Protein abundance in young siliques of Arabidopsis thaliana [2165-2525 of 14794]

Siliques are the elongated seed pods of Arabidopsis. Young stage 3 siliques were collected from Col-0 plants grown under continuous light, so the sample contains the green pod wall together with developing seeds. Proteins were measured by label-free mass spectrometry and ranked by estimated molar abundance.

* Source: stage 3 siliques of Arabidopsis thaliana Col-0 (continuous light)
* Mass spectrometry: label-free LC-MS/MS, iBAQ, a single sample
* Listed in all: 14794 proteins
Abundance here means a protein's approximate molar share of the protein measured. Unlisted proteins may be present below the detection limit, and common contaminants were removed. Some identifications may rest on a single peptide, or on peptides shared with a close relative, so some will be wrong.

| Gene name | Description | Amount (ppm) |
| --- | --- | --- |
| TPS7 | Probable alpha,alpha-trehalose-phosphate synthase [UDP-forming] 7 | 77 |
| GET3A | ATPase GET3A | 77 |
| ASD1 | Alpha-L-arabinofuranosidase 1 | 77 |
| RH21 | DEAD-box ATP-dependent RNA helicase 21 | 77 |
| VPS26B | Vacuolar protein sorting-associated protein 26B | 77 |
| ARA1 | L-arabinokinase | 77 |
| SMT3 | 24-methylenesterol C-methyltransferase 3 | 77 |
| NIFU1 | NifU-like protein 1, chloroplastic | 77 |
| IQD31 | Protein IQ-DOMAIN 31 | 76 |
| DRT100 | DNA damage-repair/toleration protein DRT100 | 76 |
| CDR1 | Aspartic proteinase CDR1 | 76 |
| PFD4 | Prefoldin subunit 4 | 76 |
| STR9 | Rhodanese-like domain-containing protein 9, chloroplastic | 76 |
| TMN8 | Transmembrane 9 superfamily member 8 | 76 |
| PFK3 | ATP-dependent 6-phosphofructokinase 3 | 76 |
| PIRL9 | Plant intracellular Ras-group-related LRR protein 9 | 76 |
| GLB1 | Nitrogen regulatory protein P-II homolog | 76 |
| BCE2 | Lipoamide acyltransferase component of branched-chain alpha-keto acid dehydrogenase complex, mitochondrial | 76 |
| At1g64330 | At1g64330 | 76 |
| FTIP4 | FT-interacting protein 4 | 76 |
| EIF4B2 | Eukaryotic translation initiation factor 4B2 | 76 |
| ADNT1 | Mitochondrial adenine nucleotide transporter ADNT1 | 76 |
| NRPB9B | DNA-directed RNA polymerases II, IV and V subunit 9B | 76 |
| CYP18-1 | Peptidyl-prolyl cis-trans isomerase CYP18-1 | 76 |
| DRP3B | Dynamin-related protein 3B | 76 |
| dVPE | Vacuolar-processing enzyme delta-isozyme | 76 |
| PMRT15 | Protein arginine N-methyltransferase 1.5 | 76 |
| At4g18440 | Adenylosuccinate lyase | 76 |
| TFCB | Tubulin-folding cofactor B | 76 |
| At2g23820 | 5'-deoxynucleotidase | 76 |
| RABG3A | Ras-related protein RABG3a | 76 |
| HISN8 | Histidinol dehydrogenase, chloroplastic | 76 |
| AT1G48860 |  | 76 |
| HOL1 | Thiocyanate methyltransferase 1 | 75 |
| At1g55890 | Small ribosomal subunit protein mS78 (rPPR3a) | 75 |
| RPS4D | Small ribosomal subunit protein eS4x | 75 |
| AAE13 | Malonate--CoA ligase | 75 |
| RPL7A | Large ribosomal subunit protein uL30z | 75 |
| RPL24A | Large ribosomal subunit protein eL24z | 75 |
| RPL18AD | Large ribosomal subunit protein eL20w | 75 |
| OVA3 | Glutamate--tRNA ligase, chloroplastic/mitochondrial | 75 |
| NUP98A | Nuclear pore complex protein NUP98A | 75 |
| At1g47980 | Desiccation-like protein | 75 |
| CYCLASE2 | Cyclase-like protein 2 | 75 |
| PGRL1A | PGR5-like protein 1A, chloroplastic | 75 |
| At5g64030 | Probable methyltransferase PMT26 | 75 |
| STL2P | SEC12-like protein 2 | 75 |
| AGL11 | Agamous-like MADS-box protein AGL11 | 75 |
| RPL28 | Large ribosomal subunit protein bL28c | 75 |
| GRXS16 | Bifunctional monothiol glutaredoxin-S16, chloroplastic | 75 |
| KOR | Endoglucanase 25 | 75 |
| At4g29670 | Thioredoxin-like 2-2, chloroplastic | 75 |
| At5g51830 | Probable fructokinase-7 | 75 |
| VAMP711 | Vesicle-associated membrane protein 711 | 75 |
| At5g48020 | 2-oxoglutarate (2OG) and Fe(II)-dependent oxygenase superfamily protein | 75 |
| CYP71 | Peptidyl-prolyl cis-trans isomerase CYP71 | 74 |
| GER1 | GDP-L-fucose synthase 1 | 74 |
| At1g78830 | EP1-like glycoprotein 2 | 74 |
| At5g24710 | Uncharacterized protein At5g24710 | 74 |
| FXG1 | Alpha-L-fucosidase 3 | 74 |
| TPLATE | Protein TPLATE | 74 |
| RRA3 | Arabinosyltransferase RRA3 | 74 |
| At5g42850 | Thioredoxin-like protein Clot | 74 |
| At3g06035 | Uncharacterized GPI-anchored protein At3g06035 | 74 |
| ABCB19 | ABC transporter B family member 19 | 74 |
| TIM10 | Mitochondrial import inner membrane translocase subunit TIM10 | 74 |
| TRM112A | Multifunctional methyltransferase subunit TRM112 homolog A | 74 |
| At2g32600 | At2g32600/T26B15.16 | 74 |
| UBC27 | Ubiquitin-conjugating enzyme E2 27 | 74 |
| At2g16630 | Uncharacterized protein At2g16630 | 74 |
| GPP2 | (DL)-glycerol-3-phosphatase 2 | 74 |
| AAP19-1 | AP-1 complex subunit sigma-1 | 73 |
| HMGB5 | High mobility group B protein 5 | 73 |
| PPA5 | Soluble inorganic pyrophosphatase 5 | 73 |
| VAMP713 | Vesicle-associated membrane protein 713 | 73 |
| GGCT2;3 | Gamma-glutamylcyclotransferase 2-3 | 73 |
| PMEI12 | Pectinesterase inhibitor 12 | 73 |
| FSD2 | Superoxide dismutase [Fe] 2, chloroplastic | 73 |
| At5g16590 | Probable inactive receptor kinase At5g16590 | 73 |
| At4g11175 | Translation initiation factor IF-1, chloroplastic | 73 |
| PEPR1 | Leucine-rich repeat receptor-like protein kinase PEPR1 | 73 |
| SEC10a | Exocyst complex component SEC10a | 73 |
| UGT73B1 | UDP-glycosyltransferase 73B1 | 73 |
| UBP12 | Ubiquitin C-terminal hydrolase 12 | 73 |
| TOPP2 | Serine/threonine-protein phosphatase PP1 isozyme 2 | 73 |
| PGL3 | 6-phosphogluconolactonase 3, chloroplastic | 73 |
| AIH | Agmatine deiminase | 73 |
| GSTF12 | Glutathione S-transferase F12 | 73 |
| At2g28680 | Cupin type-1 domain-containing protein | 72 |
| UPF1 | Regulator of nonsense transcripts 1 homolog | 72 |
| GWD3 | Phosphoglucan, water dikinase, chloroplastic | 72 |
| XCP2 | Cysteine protease XCP2 | 72 |
| ATO | Splicing factor SF3a60 homolog | 72 |
| At1g66680 | AR401 | 72 |
| At5g12950 | Proline-tRNA ligase (DUF1680) | 72 |
| HLB1 | Protein HLB1 | 72 |
| At3g15450 | Aluminum induced protein with YGL and LRDR motifs | 72 |
| LTPG13 | Non-specific lipid transfer protein GPI-anchored 13 | 72 |
| At1g16210 | Coiled-coil domain-containing protein | 72 |
| ABCG11 | ABC transporter G family member 11 | 72 |
| RPS15AD | Small ribosomal subunit protein uS8x | 72 |
| At3g57050 | Cystathionine beta-lyase, chloroplastic | 72 |
| CLPR1 | ATP-dependent Clp protease proteolytic subunit-related protein 1, chloroplastic | 72 |
| At4g00750 | Probable methyltransferase PMT15 | 72 |
| At2g02400 | NAD(P)-binding Rossmann-fold superfamily protein | 72 |
| At1g14060 | (thale cress) hypothetical protein | 72 |
| DVR | Divinyl chlorophyllide a 8-vinyl-reductase, chloroplastic | 72 |
| At3g21140 | Pyridoxamine 5'-phosphate oxidase family protein | 72 |
| AHL3 | AT-hook motif nuclear-localized protein 3 | 72 |
| ERDJ2A | DnaJ protein ERDJ2A | 72 |
| DF1 | Trihelix transcription factor DF1 | 72 |
| AT5G48650 |  | 72 |
| ACX3 | Acyl-coenzyme A oxidase 3, peroxisomal | 72 |
| AT4G38350 |  | 72 |
| AAE3 | Oxalate--CoA ligase | 71 |
| TPR3 |  | 71 |
| AT5G46950 |  | 71 |
| At2g45990 | Ribosomal RNA small subunit methyltransferase G | 71 |
| At3g22520 | DUF7081 domain-containing protein | 71 |
| At5g15610 | Uncharacterized protein At5g15610 | 71 |
| At3g22850 | (thale cress) hypothetical protein | 71 |
| EULS3 | Ricin B-like lectin EULS3 | 71 |
| CLPP3 | ATP-dependent Clp protease proteolytic subunit 3, chloroplastic | 71 |
| At3g51050 | FG-GAP repeat-containing protein | 71 |
| UGT71B1 | UDP-glycosyltransferase 71B1 | 71 |
| At1g56700 | Peptidase C15, pyroglutamyl peptidase I-like protein | 71 |
| FTSH4 | ATP-dependent zinc metalloprotease FTSH 4, mitochondrial | 71 |
| CPN10-1 | 10 kDa chaperonin 1, chloroplastic | 71 |
| CHMP1B | ESCRT-related protein CHMP1B | 71 |
| At1g59710 | Actin cross-linking protein (DUF569) | 71 |
| PAL2 | Phenylalanine ammonia-lyase 2 | 71 |
| REC2 | Protein REDUCED CHLOROPLAST COVERAGE 2 | 71 |
| emb1129 |  | 71 |
| PDS5A | Sister chromatid cohesion protein PDS5 homolog A | 70 |
| HISN2 | Histidine biosynthesis bifunctional protein hisIE, chloroplastic | 70 |
| CKA2 | Casein kinase II subunit alpha-2 | 70 |
| RP1 | Pyruvate, phosphate dikinase regulatory protein 1, chloroplastic | 70 |
| At1g26460 | Pentatricopeptide repeat-containing protein At1g26460, mitochondrial | 70 |
| At3g58140 | Phenylalanine--tRNA ligase, chloroplastic/mitochondrial | 70 |
| AT2G32090 |  | 70 |
| At5g24690 | Uncharacterized protein At5g24690 | 70 |
| ASB2 | Anthranilate synthase beta subunit 2, chloroplastic | 70 |
| 3AT1 | Coumaroyl-CoA:anthocyanidin 3-O-glucoside-6''-O-coumaroyltransferase 1 | 70 |
| SPT6 | Transcription elongation factor SPT6 homolog | 70 |
| P67 | Pentatricopeptide repeat-containing protein At4g16390, chloroplastic | 70 |
| At1g07080 | At1g07080/F10K1_15 | 70 |
| HCF101 | Fe-S cluster assembly factor HCF101, chloroplastic | 70 |
| At4g23620 | Ribosomal protein L25/Gln-tRNA synthetase, anti-codon-binding domain-containing protein | 70 |
| AP2M | AP-2 complex subunit mu | 70 |
| At3g02880 | Probable inactive receptor kinase At3g02880 | 70 |
| At1g67680 | Signal recognition particle subunit SRP72 | 70 |
| AXR1 | NEDD8-activating enzyme E1 regulatory subunit AXR1 | 70 |
| At3g03590 | DM2 domain-containing protein | 69 |
| PAE12 | Pectin acetylesterase 12 | 69 |
| PATL6 | Patellin-6 | 69 |
| GEBPL | GLABROUS1 enhancer-binding protein-like | 69 |
| At4g24330 | At4g24330 | 69 |
| CPRD49 | GDSL esterase/lipase CPRD49 | 69 |
| VSR1 | Vacuolar-sorting receptor 1 | 69 |
| At1g11930 | Pyridoxal phosphate homeostasis protein | 69 |
| ACP1 | Acyl carrier protein 1, chloroplastic | 69 |
| At1g79010 | NADH dehydrogenase [ubiquinone] iron-sulfur protein 8-A, mitochondrial | 69 |
| At5g23890 | AT5G23890 protein | 69 |
| At5g48960 | HAD-superfamily hydrolase, subfamily IG, 5'-nucleotidase | 69 |
| SCPL42 | Serine carboxypeptidase-like 42 | 69 |
| At3g23620 | Ribosome production factor 2 homolog | 69 |
| TRM82 |  | 69 |
| At1g19130 | RmlC-like jelly roll fold protein | 69 |
| RPS19 | Small ribosomal subunit protein uS19m | 69 |
| AT1G25211 |  | 69 |
| At3g23325 | Uncharacterized protein At3g23325 | 69 |
| MTACP2 | Acyl carrier protein 2, mitochondrial | 69 |
| At4g18596 | Pollen-specific protein-like At4g18596 | 69 |
| TIC62 | Protein TIC 62, chloroplastic | 69 |
| At5g28040 | Probable transcription factor At5g28040 | 68 |
| At5g06660 | Calcium load-activated calcium channel | 68 |
| At4g21660 | Spliceosome associated protein-like | 68 |
| PAP1 | Probable plastid-lipid-associated protein 1, chloroplastic | 68 |
| At1g30300 | (thale cress) hypothetical protein | 68 |
| At1g17620 | (thale cress) hypothetical protein | 68 |
| LSM7 | Sm-like protein LSM7 | 68 |
| CPSF73-I | Cleavage and polyadenylation specificity factor subunit 3-I | 68 |
| LON1 | Lon protease homolog 1, mitochondrial | 68 |
| FIP1 | GEM-like protein 1 | 68 |
| SCAMP4 | Secretory carrier-associated membrane protein 4 | 68 |
| GWD1 | Alpha-glucan water dikinase 1, chloroplastic | 68 |
| GT7 | Putative glycosyltransferase 7 | 68 |
| SYP32 | Syntaxin-32 | 68 |
| At5g55530 | (thale cress) hypothetical protein | 68 |
| PDX11 | Pyridoxal 5'-phosphate synthase subunit PDX1.1 | 68 |
| P2 | NADP-dependent alkenal double bond reductase P2 | 68 |
| At1g21080 | At1g21080/T22I11_9 | 68 |
| At5g40080 | Uncharacterized protein | 68 |
| PSP | Phosphoserine phosphatase, chloroplastic | 68 |
| At4g32605 | AT4G32605 protein | 68 |
| RH35 | DEAD-box ATP-dependent RNA helicase 35 | 68 |
| TOM7-1 | Mitochondrial import receptor subunit TOM7-1 | 68 |
| IPMS1 | 2-isopropylmalate synthase 1, chloroplastic | 68 |
| BIO2 | Biotin synthase, mitochondrial | 67 |
| At5g14170 | SWI/SNF complex component SNF12 homolog | 67 |
| AT1G03230 |  | 67 |
| CYP21-4 | Peptidyl-prolyl cis-trans isomerase CYP21-4 | 67 |
| SDP6 | Glycerol-3-phosphate dehydrogenase SDP6, mitochondrial | 67 |
| LCR45 | Defensin-like protein 75 | 67 |
| PYD3 | Beta-ureidopropionase | 67 |
| SNX1 | Sorting nexin 1 | 67 |
| USP | UDP-sugar pyrophosphorylase | 67 |
| SKIP | SNW/SKI-interacting protein | 67 |
| At4g02530 | Thylakoid lumenal 16.5 kDa protein, chloroplastic | 67 |
| At3g54760 | Dentin sialophosphoprotein-like protein | 67 |
| At1g05720 | Selenoprotein F | 67 |
| UBP1B | Oligouridylate-binding protein 1B | 67 |
| At5g28740 | Uncharacterized protein | 67 |
| At4g22360 | SWIB complex BAF60b domain-containing protein | 67 |
| ECH2 | Enoyl-CoA hydratase 2, peroxisomal | 66 |
| DRT102 | DNA damage-repair/toleration protein DRT102 | 66 |
| BS | Alpha-barbatene synthase | 66 |
| GDPD5 | Glycerophosphodiester phosphodiesterase GDPD5 | 66 |
| FTSH3 | ATP-dependent zinc metalloprotease FTSH 3, mitochondrial | 66 |
| ZDS1 | Zeta-carotene desaturase, chloroplastic/chromoplastic | 66 |
| IPK2b | Inositol polyphosphate multikinase beta | 66 |
| DXS | 1-deoxy-D-xylulose-5-phosphate synthase, chloroplastic | 66 |
| PER31 | Peroxidase 31 | 66 |
| XTH6 | Probable xyloglucan endotransglucosylase/hydrolase protein 6 | 66 |
| PP2AA3 | Serine/threonine-protein phosphatase 2A 65 kDa regulatory subunit A gamma isoform | 66 |
| TIC55 | Protein TIC 55, chloroplastic | 66 |
| SEP1 | Developmental protein SEPALLATA 1 | 66 |
| AHL13 | AT-hook motif nuclear-localized protein 13 | 66 |
| TUBB8 | Tubulin beta-8 chain | 66 |
| AHASS2 | Acetolactate synthase small subunit 2, chloroplastic | 66 |
| ASE2 | Amidophosphoribosyltransferase 2, chloroplastic | 66 |
| AT1G20225 |  | 66 |
| IF3-4 | Translation initiation factor IF3-4, chloroplastic | 66 |
| MDH2 | Malate dehydrogenase 2, cytoplasmic | 66 |
| ACT11 | Actin-11 | 66 |
| AHA3 | ATPase 3, plasma membrane-type | 66 |
| At1g14345 | NAD(P)-linked oxidoreductase superfamily protein | 66 |
| At4g29870 | At4g29870 | 65 |
| At2g22400 | Uncharacterized protein At2g22400 | 65 |
| At1g61255 | Uncharacterized protein | 65 |
| RPL10AC | Large ribosomal subunit protein uL1x | 65 |
| LPAT2 | 1-acyl-sn-glycerol-3-phosphate acyltransferase 2 | 65 |
| At5g10780 | ER membrane protein complex subunit 4 | 65 |
| PRMT13 | Probable histone-arginine methyltransferase 1.3 | 65 |
| RE | Protein RETICULATA, chloroplastic | 65 |
| At3g50390 | At3g50390 | 65 |
| PUX5 | Plant UBX domain-containing protein 5 | 65 |
| At1g16790 | At1g16790 | 65 |
| LESV | Protein LIKE EARLY STARVATION, chloroplastic | 65 |
| TOL2 | TOM1-like protein 2 | 65 |
| BRO1 | Vacuolar-sorting protein BRO1 | 65 |
| SSL10 | Protein STRICTOSIDINE SYNTHASE-LIKE 10 | 65 |
| RABA2C | Ras-related protein RABA2c | 65 |
| PUR7 | Phosphoribosylaminoimidazole-succinocarboxamide synthase, chloroplastic | 65 |
| At4g39480 | Alkane hydroxylase MAH1-like | 65 |
| At5g45170 | Haloacid dehalogenase-like hydrolase (HAD) superfamily protein | 65 |
| At3g52920 | Uncharacterized protein At3g52920 | 65 |
| KNAT4 | Homeobox protein knotted-1-like 4 | 65 |
| PABN2 | Polyadenylate-binding protein 2 | 65 |
| VLN3 | Villin-3 | 65 |
| PVA12 | Vesicle-associated protein 1-2 | 65 |
| PRMT10 | Protein arginine N-methyltransferase PRMT10 | 65 |
| At1g49740 | (thale cress) hypothetical protein | 65 |
| DSP4 | Phosphoglucan phosphatase DSP4, chloroplastic | 65 |
| At2g42710 | Uncharacterized protein At2g42710 | 65 |
| STR18 | Thiosulfate sulfurtransferase 18 | 65 |
| SCPL51 | Serine carboxypeptidase-like 51 | 65 |
| CHC1 | Clathrin heavy chain 1 | 65 |
| At3g01980 | NAD(P)-binding Rossmann-fold superfamily protein | 65 |
| VCS | Enhancer of mRNA-decapping protein 4 | 65 |
| QUA3 | Probable pectin methyltransferase QUA3 | 65 |
| ERD7 | Protein EARLY-RESPONSIVE TO DEHYDRATION 7, chloroplastic | 65 |
| At5g12410 | THUMP domain-containing protein | 65 |
| UBA2 | Ubiquitin-activating enzyme E1 2 | 64 |
| COV1 | Protein CONTINUOUS VASCULAR RING 1 | 64 |
| At3g50280 | Uncharacterized acetyltransferase At3g50280 | 64 |
| At1g13605 | Defensin-like protein 268 | 64 |
| At1g32220 | Uncharacterized protein At1g32220, chloroplastic | 64 |
| PYRD | Dihydroorotate dehydrogenase (quinone), mitochondrial | 64 |
| LGALDH | L-galactose dehydrogenase | 64 |
| CWINV4 | Beta-fructofuranosidase, insoluble isoenzyme CWINV4 | 64 |
| At3g62820 | Pectinesterase inhibitor domain-containing protein | 64 |
| TPR2 | Topless-related protein 2 | 64 |
| GYRA | DNA gyrase subunit A, chloroplastic/mitochondrial | 64 |
| At1g21900 | Transmembrane emp24 domain-containing protein p24delta5 | 64 |
| PRP31 | U4/U6 small nuclear ribonucleoprotein Prp31 homolog | 64 |
| At1g33170 | Probable methyltransferase PMT18 | 64 |
| SYT5 | Synaptotagmin-5 | 64 |
| AT4G39960 |  | 64 |
| IVD | Isovaleryl-CoA dehydrogenase, mitochondrial | 64 |
| CINV1 | Alkaline/neutral invertase CINV1 | 64 |
| ATR1 | NADPH--cytochrome P450 reductase 1 | 64 |
| COR15B | Protein COLD-REGULATED 15B, chloroplastic | 64 |
| At4g37550 | Acetamidase/Formamidase family protein | 64 |
| GYRBM | DNA gyrase subunit B, mitochondrial | 64 |
| HEXO3 | Beta-hexosaminidase 3 | 64 |
| SCPL29 | Serine carboxypeptidase-like 29 | 64 |
| AT4G29260 |  | 64 |
| At5g44710 | Small ribosomal subunit protein mS33 | 64 |
| At3g63095 | Tetratricopeptide repeat (TPR)-like superfamily protein | 64 |
| ILR1 | IAA-amino acid hydrolase ILR1 | 64 |
| At1g79990 | Coatomer subunit beta'-1 | 64 |
| At2g20280 | Zinc finger CCCH domain-containing protein 21 | 63 |
| HIR4 | Hypersensitive-induced response protein 4 | 63 |
| At5g36520 | ECA1 gametogenesis related family protein | 63 |
| SCY1 | Preprotein translocase subunit SCY1, chloroplastic | 63 |
| CTL1 | Chitinase-like protein 1 | 63 |
| RHIP1 | RGS1-HXK1-interacting protein 1 | 63 |
| PNSL4 | Photosynthetic NDH subunit of lumenal location 4, chloroplastic | 63 |
| NUP62 | Nuclear pore complex protein NUP62 | 63 |
| ATJ2 | Chaperone protein dnaJ 2 | 63 |
| At3g50520 | Phosphoglycerate mutase-like protein 4 | 63 |
| BGLU42 | Beta-glucosidase 42 | 63 |
| AT2G30000 |  | 63 |
| TIM23-2 | Mitochondrial import inner membrane translocase subunit TIM23-2 | 63 |
| AARE | Acylamino-acid-releasing enzyme | 63 |
| CPA | N-carbamoylputrescine amidase | 63 |
| At2g34560 | (thale cress) hypothetical protein | 63 |
| SCPL8 | Serine carboxypeptidase-like 8 | 63 |
| GCD1 | Small ribosomal subunit protein mS75 | 63 |
| At2g26230 | Uricase | 63 |
| SDR1 | (+)-neomenthol dehydrogenase | 63 |
| At3g48410 | Alpha/beta-Hydrolases superfamily protein | 63 |
| KELP | RNA polymerase II transcriptional coactivator KELP | 63 |
| UGT79B3 | UDP-glycosyltransferase 79B3 | 63 |
| FAD6 | Omega-6 fatty acid desaturase, chloroplastic | 63 |
| At5g02890 | HXXXD-type acyl-transferase family protein | 63 |
| CSLA2 | Glucomannan 4-beta-mannosyltransferase 2 | 63 |
| CUL1 | Cullin-1 | 63 |
| At1g73180 | Eukaryotic translation initiation factor 2A | 63 |
| SEOB | Protein SIEVE ELEMENT OCCLUSION B | 63 |
| AAE7 | Acetate/butyrate--CoA ligase AAE7, peroxisomal | 63 |
| At2g37470 | Histone H2B.4 | 62 |
| CYP86A8 | Cytochrome P450 86A8 | 62 |
| AT4G39040 |  | 62 |
| ABH1 | Nuclear cap-binding protein subunit 1 | 62 |
| FAAH | Fatty acid amide hydrolase | 62 |
| At4g35850 | Pentatricopeptide repeat-containing protein At4g35850, mitochondrial | 62 |
| At4g19150 | Ankyrin repeat family protein | 62 |
| GRF8 | 14-3-3-like protein G-BOX factor 14 kappa | 62 |
| OTU2 | OVARIAN TUMOR DOMAIN-containing deubiquitinating enzyme 2 | 62 |
| At1g60070 | AP-1 complex subunit gamma-2 | 62 |
| CYCLASE1 | Cyclase-like protein 1 | 62 |
| ERD3 | Probable methyltransferase PMT21 | 62 |
| RHM3 | Trifunctional UDP-glucose 4,6-dehydratase/UDP-4-keto-6-deoxy-D-glucose 3,5-epimerase/UDP-4-keto-L-rhamnose-reductase RHM3 | 62 |
| RABF2B | Ras-related protein RABF2b | 62 |
| AT3G52230 |  | 62 |
| GPP1 | (DL)-glycerol-3-phosphatase 1, mitochondrial | 62 |
| At2g46140 | Desiccation-related protein At2g46140 | 62 |
| At5g19485 | Translation initiation factor eIF2B subunit gamma | 62 |
| RPP1C | Large ribosomal subunit protein P1y | 62 |
| At2g32240 | At2g32240/F22D22.1 | 62 |
| NRPB2 | DNA-directed RNA polymerase II subunit 2 | 62 |
| At4g35360 | Pantothenate kinase | 62 |
| At5g17000 | 2-alkenal reductase [NAD(P)(+)] | 62 |
| TGD2 | Protein TRIGALACTOSYLDIACYLGLYCEROL 2, chloroplastic | 62 |
| AAK6 | Adenylate kinase isoenzyme 6 homolog | 62 |
| CURT1B | Protein CURVATURE THYLAKOID 1B, chloroplastic | 62 |
| AT5G66860 |  | 62 |
| At1g67750 | Probable pectate lyase 5 | 62 |
| At5g16730 | WEB family protein At5g16730, chloroplastic | 62 |